**Lipid levels in human SU-DHL-6 lymphoma cells under imidazole ketone erastin with and without ferroptosis inhibitors**

Imidazole ketone erastin (IKE) inhibits system xc-, the cystine-glutamate antiporter. This depletes glutathione and triggers ferroptosis, a form of cell death driven by iron-dependent lipid peroxidation. SU-DHL-6 diffuse large B cell lymphoma cells were given DMSO, or IKE at two doses, for 24 hours. The lower IKE dose was also combined with one of three rescue agents: beta-mercaptoethanol, which restores cysteine supply; deferoxamine, an iron chelator; or ferrostatin-1, a radical-trapping antioxidant. Lipids were measured by positive-ion liquid chromatography–mass spectrometry.

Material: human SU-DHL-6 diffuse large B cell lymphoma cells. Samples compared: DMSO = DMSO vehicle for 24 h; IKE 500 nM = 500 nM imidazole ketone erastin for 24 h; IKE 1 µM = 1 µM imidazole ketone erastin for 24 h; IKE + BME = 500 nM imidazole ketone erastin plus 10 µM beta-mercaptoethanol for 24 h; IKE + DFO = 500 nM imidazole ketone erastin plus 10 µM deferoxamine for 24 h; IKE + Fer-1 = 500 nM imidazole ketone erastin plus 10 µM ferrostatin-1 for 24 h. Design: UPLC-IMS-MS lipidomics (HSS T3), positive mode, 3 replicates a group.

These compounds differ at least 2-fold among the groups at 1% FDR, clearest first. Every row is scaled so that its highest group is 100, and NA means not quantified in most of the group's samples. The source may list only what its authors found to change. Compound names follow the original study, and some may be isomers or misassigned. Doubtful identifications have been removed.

  PC 20:4_20:4 [DMSO = 100, IKE 500 nM = 37, IKE 1 µM = 19, IKE + BME = 86, IKE + DFO = 44, IKE + Fer-1 = 58]
  PC 16:1_20:4 [DMSO = 96, IKE 500 nM = 43, IKE 1 µM = 32, IKE + BME = 100, IKE + DFO = 46, IKE + Fer-1 = 64]
  PC 42:10 [DMSO = 94, IKE 500 nM = 53, IKE 1 µM = 42, IKE + BME = 100, IKE + DFO = 58, IKE + Fer-1 = 68]
  TG 16:1_16:1_22:6 [DMSO = 65, IKE 500 nM = 45, IKE 1 µM = 41, IKE + BME = 52, IKE + DFO = 46, IKE + Fer-1 = 100]
  TG 16:0_18:1_22:6 [DMSO = 78, IKE 500 nM = 56, IKE 1 µM = 47, IKE + BME = 65, IKE + DFO = 54, IKE + Fer-1 = 100]
  TG 16:0_20:4_22:6 or TG 14:0_20:5_22:5 [DMSO = 68, IKE 500 nM = 50, IKE 1 µM = 42, IKE + BME = 57, IKE + DFO = 48, IKE + Fer-1 = 100]
  PC 42:5 [DMSO = 99, IKE 500 nM = 57, IKE 1 µM = 42, IKE + BME = 100, IKE + DFO = 49, IKE + Fer-1 = 82]
  PC 32:2 [DMSO = 91, IKE 500 nM = 57, IKE 1 µM = 42, IKE + BME = 100, IKE + DFO = 69, IKE + Fer-1 = 90]
  TG 16:1_16:1_20:4 [DMSO = 91, IKE 500 nM = 55, IKE 1 µM = 46, IKE + BME = 78, IKE + DFO = 58, IKE + Fer-1 = 100]
  TG 14:0_20:3_22:6 [DMSO = 68, IKE 500 nM = 50, IKE 1 µM = 45, IKE + BME = 55, IKE + DFO = 51, IKE + Fer-1 = 100]
  LPC 16:0 [DMSO = 93, IKE 500 nM = 63, IKE 1 µM = 47, IKE + BME = 100, IKE + DFO = 88, IKE + Fer-1 = 95]
  TG 14:0_17:0_18:2 or TG 15:0_16:1_18:1 [DMSO = 71, IKE 500 nM = 54, IKE 1 µM = 47, IKE + BME = 62, IKE + DFO = 51, IKE + Fer-1 = 100]
  TG 14:0_20:2_22:6 or TG 16:1_18:2_22:6 [DMSO = 73, IKE 500 nM = 51, IKE 1 µM = 47, IKE + BME = 63, IKE + DFO = 50, IKE + Fer-1 = 100]
  TG 16:1_16:1_18:2 [DMSO = 77, IKE 500 nM = 45, IKE 1 µM = 45, IKE + BME = 59, IKE + DFO = 50, IKE + Fer-1 = 100]
  TG 16:0_18:1_20:4 [DMSO = 62, IKE 500 nM = 46, IKE 1 µM = 46, IKE + BME = 48, IKE + DFO = 45, IKE + Fer-1 = 100]
  TG 14:0_16:1_18:1 [DMSO = 83, IKE 500 nM = 57, IKE 1 µM = 48, IKE + BME = 65, IKE + DFO = 54, IKE + Fer-1 = 100]
  TG 16:0_18:1_18:1 [DMSO = 78, IKE 500 nM = 57, IKE 1 µM = 48, IKE + BME = 68, IKE + DFO = 61, IKE + Fer-1 = 100]
  PC 16:0_22:6 [DMSO = 100, IKE 500 nM = 57, IKE 1 µM = 48, IKE + BME = 92, IKE + DFO = 65, IKE + Fer-1 = 53]
  TG 16:0_18:1_20:5 [DMSO = 82, IKE 500 nM = 59, IKE 1 µM = 49, IKE + BME = 72, IKE + DFO = 67, IKE + Fer-1 = 100]

Phosphatidylcholines with polyunsaturated chains, such as PC 20:4_20:4 and PC 16:1_20:4, are highest with DMSO or IKE plus beta-mercaptoethanol and lowest at 1 µM IKE. Most triglycerides, many of them carrying 20:4 or 22:6 chains, peak in cells given IKE together with ferrostatin-1.